## PI 18:0_18:3

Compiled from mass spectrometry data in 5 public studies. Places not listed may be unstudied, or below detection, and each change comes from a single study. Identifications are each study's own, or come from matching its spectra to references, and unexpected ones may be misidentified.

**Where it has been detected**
wing (Bombyx mori): 1 study
seed (Camellia weiningensis): 1 study
cultured cells (Candida albicans): 1 study
breast cancer cell lines (Homo sapiens): 1 study
larva (Thitarodes xiaojinensis): 1 study
larva (Thitarodes xiaojinensis with Ophiocordyceps sinensis): 1 study